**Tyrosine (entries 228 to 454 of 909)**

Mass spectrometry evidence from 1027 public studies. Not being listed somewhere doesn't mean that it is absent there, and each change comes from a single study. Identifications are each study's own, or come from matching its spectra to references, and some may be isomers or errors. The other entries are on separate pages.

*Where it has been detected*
whole body (Drosophila melanogaster) [1 study]
hemolymph (Drosophila melanogaster) [1 study]
cultured cells (Dunaliella sp.) [1 study]
whole organism (Eisenia fetida) [1 study]
brain (Eleutheronema tetradactylum) [1 study]
intestine (Eleutheronema tetradactylum) [1 study]
biofilm (Enterococcus faecalis) [1 study]
epidermis (Epinephelus fuscoguttatus x Epinephelus lanceolatus) [1 study]
milk (Equus asinus) [1 study]
blood plasma (Equus caballus) [1 study]
milk (Equus caballus) [1 study]
blood serum (Felis catus) [1 study]
feces (Felis catus) [1 study]
leaf (Festuca rubra) [1 study]
cultured cells (Fistulifera pelliculosa) [1 study]
root (Fragaria x ananassa) [1 study]
fruit (Fragaria x ananassa) [1 study]
fruit (Fragaria × ananassa) [1 study]
mycelium (Fusarium oxysporum) [1 study]
leaf (Galium mollugo) [1 study]
fine root (Galium mollugo) [1 study]
lung (Gallus gallus) [1 study]
lung (Gallus gallus with Avian orthoavulavirus 1) [1 study]
ileal contents (Gallus gallus) [1 study]
blood plasma (Gallus gallus) [1 study]
blood plasma (Gallus gallus with Mycoplasma synoviae) [1 study]
breast muscle (Gallus gallus) [1 study]
cecum (Gallus gallus) [1 study]
jejunal contents (Gallus gallus) [1 study]
feces (Gallus gallus) [1 study]
liver (Gallus gallus) [1 study]
subcutaneous adipose tissue (Gallus gallus domesticus) [1 study]
fruit peel (Garcinia mangostana) [1 study]
tuber (Gastrodia elata with Heyndrickxia coagulans) [1 study]
leaf (Geranium pratense) [1 study]
fine root (Geranium pratense) [1 study]
trophozoites (Giardia duodenalis) [1 study]
trophozoites (Giardia duodenalis with Giardia lamblia virus) [1 study]
mycelium (Glomerella cingulata) [1 study]
hemolymph (Glossina morsitans morsitans) [1 study]
hypocotyl (Glycine max with Rhizoctonia solani) [1 study]
root (Glycine max) [1 study]
fermented soybean (Glycine max) [1 study]
tempeh (Glycine max with Rhizopus sp.) [1 study]
cultured cells (Hannaella zeae) [1 study]
cultured cells (Helicobacter pylori) [1 study]
peripheral blood mononuclear cells (Homo sapiens) [1 study]
nasal cavity (Homo sapiens) [1 study]
liver (Homo sapiens) [1 study]
iPSC-derived cardiomyocytes (Homo sapiens) [1 study]
HONE-1 cells (Homo sapiens) [1 study]
HL-60 cells (Homo sapiens) [1 study]
T47D cells (Homo sapiens) [1 study]
MT-4 cells (Homo sapiens) [1 study]
myometrium (Homo sapiens) [1 study]
HAP1 cells (Homo sapiens) [1 study]
colorectal tumor (Homo sapiens) [1 study]
carotid atherosclerotic plaque (Homo sapiens) [1 study]
granulosa cells (Homo sapiens) [1 study]
KGN cells (Homo sapiens) [1 study]
bronchoalveolar lavage fluid (Homo sapiens with Mycoplasma pneumoniae) [1 study]
vaginal secretion (Homo sapiens) [1 study]
iPSC-derived neural cells (Homo sapiens) [1 study]
vagina (Homo sapiens) [1 study]
brain organoids (Homo sapiens) [1 study]
HCT116 cells (Homo sapiens) [1 study]
Huh7 cells (Homo sapiens) [1 study]
H1792 cells (Homo sapiens) [1 study]
bronchoalveolar lavage fluid (Homo sapiens) [1 study]
colostrum (Homo sapiens) [1 study]
stomach (Homo sapiens) [1 study]
diabetic foot ulcer (Homo sapiens with Staphylococcus aureus) [1 study]
THLE-2 cells (Homo sapiens) [1 study]
RPTEC/TERT1 cells (Homo sapiens) [1 study]
left atrial appendage (Homo sapiens) [1 study]
SK-OV-3 cells (Homo sapiens) [1 study]
monocytes (Homo sapiens) [1 study]
CD14+ monocytes (Homo sapiens) [1 study]
thrombus (Homo sapiens) [1 study]
nasal mucosa (Homo sapiens) [1 study]
adipose tissue (Homo sapiens) [1 study]
skin fibroblasts (Homo sapiens) [1 study]
tear fluid (Homo sapiens) [1 study]
platelets (Homo sapiens) [1 study]
A549 cells (Homo sapiens with Alphainfluenzavirus influenzae) [1 study]
glioma cells (Homo sapiens) [1 study]
pluripotent stem cells (Homo sapiens) [1 study]
definitive endoderm (Homo sapiens) [1 study]
kidney (Homo sapiens) [1 study]
vitreous humor (Homo sapiens) [1 study]
biliary organoids (Homo sapiens) [1 study]
Hep3B cells (Homo sapiens) [1 study]
podocytes (Homo sapiens) [1 study]
SH-SY5Y cells (Homo sapiens) [1 study]
gastric cancer cell lines (Homo sapiens) [1 study]
AGS cells (Homo sapiens with Helicobacter pylori) [1 study]
AGS cells (Homo sapiens with Helicobacter pylori with Latilactobacillus sakei) [1 study]
corneal epithelial cells (Homo sapiens) [1 study]
corneal epithelial cells (Homo sapiens with Panax notoginseng) [1 study]
A2780/DDP cells (Homo sapiens) [1 study]
breast (Homo sapiens) [1 study]
bronchial epithelial lining fluid (Homo sapiens) [1 study]
nasal lavage fluid (Homo sapiens) [1 study]
Ramos cells (Homo sapiens) [1 study]
B cells (Homo sapiens) [1 study]
B cells (Homo sapiens with Human gammaherpesvirus 4) [1 study]
PC-3M cells (Homo sapiens) [1 study]
ciPTEC cells (Homo sapiens) [1 study]
sweat (Homo sapiens) [1 study]
Calu-3 cells (Homo sapiens) [1 study]
blood plasma (Homo sapiens with Plasmodium falciparum) [1 study]
skin (Homo sapiens) [1 study]
HEK293T cells (Homo sapiens) [1 study]
patient-derived xenograft tumor (Homo sapiens with Mus musculus) [1 study]
breast tumor (Homo sapiens) [1 study]
meconium (Homo sapiens) [1 study]
leukocytes (Homo sapiens) [1 study]
HepaRG cells (Homo sapiens) [1 study]
cerebrospinal fluid (Homo sapiens with Trypanosoma brucei) [1 study]
blood plasma (Homo sapiens with Trypanosoma brucei) [1 study]
U-87 MG cells (Homo sapiens) [1 study]
U-373MG cells (Homo sapiens) [1 study]
MIA PaCa-2 cells (Homo sapiens) [1 study]
SCC13 cells (Homo sapiens) [1 study]
semen (Homo sapiens) [1 study]
MCF-7 cells (Homo sapiens) [1 study]
HSC-3 cells (Homo sapiens) [1 study]
ciPTEC-14.4 cells (Homo sapiens) [1 study]
NCI-H295R cells (Homo sapiens) [1 study]
activated T cells (Homo sapiens) [1 study]
milk (Homo sapiens) [1 study]
visceral adipose tissue (Homo sapiens) [1 study]
pancreatic islets (Homo sapiens) [1 study]
glioblastoma xenograft (Homo sapiens with Mus musculus) [1 study]
nasal mucus (Homo sapiens) [1 study]
neuroepithelial stem cells (Homo sapiens) [1 study]
MOLT-16 cells (Homo sapiens) [1 study]
regulatory T cells (Homo sapiens) [1 study]
ascending aorta (Homo sapiens) [1 study]
colorectum (Homo sapiens) [1 study]
OVCAR-8 cells (Homo sapiens) [1 study]
786-O cells (Homo sapiens) [1 study]
pancreas (Homo sapiens) [1 study]
Panc 10.05 cells (Homo sapiens) [1 study]
synovial fluid (Homo sapiens) [1 study]
leaf (Hordeum vulgare) [1 study]
grain (Hordeum vulgare) [1 study]
ISE6 cells (Ixodes scapularis) [1 study]
ISE6 cells (Ixodes scapularis with Anaplasma phagocytophilum) [1 study]
ISE6 cells (Ixodes scapularis with Borrelia burgdorferi) [1 study]
ISE6 cells (Ixodes scapularis with Rickettsia buchneri) [1 study]
leaf (Kandelia obovata) [1 study]
mycelium (Kitasatospora aureofaciens) [1 study]
leaf (Knautia arvensis) [1 study]
fine root (Knautia arvensis) [1 study]
cultured cells (Lactiplantibacillus plantarum) [1 study]
leaf (Lathyrus pratensis) [1 study]
fine root (Lathyrus pratensis) [1 study]
shoot (Lavandula angustifolia) [1 study]
promastigotes (Leishmania lainsoni) [1 study]
axenic amastigotes (Leishmania lainsoni) [1 study]
whole plant (Lemna aequinoctialis) [1 study]
leaf (Lotus corniculatus) [1 study]
fine root (Lotus corniculatus) [1 study]
shoot (Lotus japonicus) [1 study]
bud (Lycium barbarum) [1 study]
forewing (Lycorma delicatula) [1 study]
anterior insular cortex (Macaca fascicularis) [1 study]
parietal cortex (Macaca fascicularis) [1 study]
primary visual cortex (Macaca fascicularis) [1 study]
colon (Macaca fascicularis) [1 study]
blood plasma (Macaca fascicularis with Plasmodium knowlesi) [1 study]
bone marrow plasma (Macaca fascicularis with Plasmodium knowlesi) [1 study]
blood plasma (Macaca mulatta with Plasmodium coatneyi) [1 study]
bone marrow plasma (Macaca mulatta with Plasmodium knowlesi) [1 study]
cerebrospinal fluid (Macaca mulatta with Plasmodium knowlesi) [1 study]
leaf (Macleaya cordata) [1 study]
stem (Macleaya cordata) [1 study]
root (Macleaya cordata) [1 study]
hepatopancreas (Macrobrachium rosenbergii) [1 study]
fruit and vegetable juice (Malus domestica with Brassica oleracea with Rubus fruticosus with Citrus aurantiifolia with Zingiber officinale) [1 study]
flower bud (Malus domestica) [1 study]
root (Medicago sativa) [1 study]
leaf (Medicago sativa) [1 study]
leaf (Medicago truncatula) [1 study]
seed (Medicago truncatula) [1 study]
leaf (Medicago x varia) [1 study]
fine root (Medicago x varia) [1 study]
cultured cells (Mesotaenium endlicherianum) [1 study]
intestinal contents (Micropterus salmoides) [1 study]
blood serum (Moschus berezovskii) [1 study]
bone marrow mesenchymal stromal cells (Mus musculus) [1 study]
glioblastoma (Mus musculus) [1 study]
duodenal contents (Mus musculus) [1 study]
jejunal contents (Mus musculus) [1 study]
ileal contents (Mus musculus) [1 study]
feces (Mus musculus with Romboutsia ilealis) [1 study]
enthesis interstitial fluid (Mus musculus) [1 study]
lung (Mus musculus with Aspergillus fumigatus) [1 study]
brown adipocytes (Mus musculus) [1 study]
sperm (Mus musculus) [1 study]
skin (Mus musculus) [1 study]
blood (Mus musculus) [1 study]
dorsal skin (Mus musculus) [1 study]
feces (Mus musculus with Chlamydia muridarum) [1 study]
B16 cells (Mus musculus) [1 study]
C2C12 cells (Mus musculus) [1 study]
bone marrow-derived dendritic cells (Mus musculus) [1 study]
femur (Mus musculus) [1 study]
heart left ventricle (Mus musculus) [1 study]
group 2 innate lymphoid cells (Mus musculus) [1 study]
eosinophils (Mus musculus) [1 study]
feces (Mus musculus with Rhizopus microsporus) [1 study]
jejunum (Mus musculus) [1 study]
medial prefrontal cortex (Mus musculus) [1 study]
frontal lobe (Mus musculus) [1 study]
feces (Mus musculus with Limosilactobacillus fermentum) [1 study]
4T1 tumor (Mus musculus) [1 study]
KPC cells (Mus musculus) [1 study]
MSIE cells (Mus musculus) [1 study]
MC3T3-E1 cells (Mus musculus) [1 study]
intestine (Mus musculus) [1 study]
mammary epithelial organoids (Mus musculus) [1 study]
CD4+ T cells (Mus musculus) [1 study]
colorectal tumor (Mus musculus) [1 study]
subcutaneous adipose tissue (Mus musculus) [1 study]
colonic contents (Mus musculus) [1 study]